**Trp-Glu**

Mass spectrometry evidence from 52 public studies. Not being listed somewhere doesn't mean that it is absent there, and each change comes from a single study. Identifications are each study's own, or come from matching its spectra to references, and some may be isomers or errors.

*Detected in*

  feces (Mus musculus) — 6 studies
  feces (Homo sapiens) — 3 studies
  liver (Eleutheronema tetradactylum) — 2 studies
  blood plasma (Homo sapiens) — 2 studies
  intestinal contents (Larimichthys crocea) — 2 studies
  intestinal contents (Acrossocheilus fasciatus) — 1 study
  salivary gland (Aedes aegypti) — 1 study
  cultured cells (Alexandrium pacificum) — 1 study
  hemolymph (Apis mellifera) — 1 study
  whole plant (Arabidopsis thaliana) — 1 study
  fruiting body (Auricularia heimuer) — 1 study
  cultured cells (Bacillus siamensis) — 1 study
  jejunum (Bos grunniens) — 1 study
  jejunum (Bos grunniens with Escherichia coli) — 1 study
  jejunum (Bos grunniens with Escherichia coli with Pediococcus pentosaceus) — 1 study
  seed (Chenopodium album) — 1 study
  seed (Chenopodium formosanum) — 1 study
  seed (Chenopodium quinoa) — 1 study
  bulbil (Dioscorea polystachya) — 1 study
  intestine (Eleutheronema tetradactylum) — 1 study
  cultured cells (Escherichia coli) — 1 study
  cecal contents (Gallus gallus) — 1 study
  jejunal contents (Gallus gallus) — 1 study
  cultured cells (Hannaella zeae) — 1 study
  saliva (Homo sapiens) — 1 study
  colorectal tumor (Homo sapiens) — 1 study
  diabetic foot ulcer (Homo sapiens with Staphylococcus aureus) — 1 study
  A2780/DDP cells (Homo sapiens) — 1 study
  colorectum (Homo sapiens) — 1 study
  intestinal contents (Micropterus salmoides) — 1 study
  hepatocellular carcinoma (Mus musculus) — 1 study
  intestinal contents (Mus musculus) — 1 study
  colon contents (Mus musculus) — 1 study
  bone marrow-derived macrophages (Mus musculus) — 1 study
  feces (Rattus norvegicus) — 1 study
  intestinal contents (Siniperca chuatsi) — 1 study
  jejunum (Sus scrofa) — 1 study

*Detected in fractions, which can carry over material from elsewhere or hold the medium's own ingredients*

  cultured cells, extracellular vesicles (Alicyclobacillus acidoterrestris) — 1 study
  cell suspension culture, soluble fraction (Arabidopsis thaliana) — 1 study
  cultured cells, culture medium (Enterococcus faecium) — 1 study
  leaf, nanovesicles (Eruca vesicaria subsp. sativa) — 1 study
  cultured cells, culture medium (Lacticaseibacillus rhamnosus) — 1 study
  leaf surface, surface exudates (Lactuca sativa with Escherichia coli) — 1 study
  cultured cells, culture medium (Limosilactobacillus fermentum) — 1 study
  cultured cells, culture medium (Rhizopus microsporus) — 1 study
  synthetic bacterial community culture, culture medium (microbial community) — 1 study

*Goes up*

  maturation stage (about 175-180 days) vs expansion stage (115 days) — bulbils of field-grown Tiegun yam (Dioscorea polystachya) — 2.8-fold (n=6)
  uric acid (6400 µmol/L, 48 h) vs MRS medium alone — conditioned MRS medium of Lacticaseibacillus rhamnosus M2b cultures — 4.4-fold (n=6)

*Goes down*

  expansion stage (115 days) vs initiation stage (70 days) — bulbils of field-grown Tiegun yam (Dioscorea polystachya) — 8.6-fold (n=6)
  6400 µmol/L uric acid (48 h) vs plain MRS medium — conditioned MRS culture medium of Limosilactobacillus fermentum strain M5e grown anaerobically — 7.2-fold (n=3)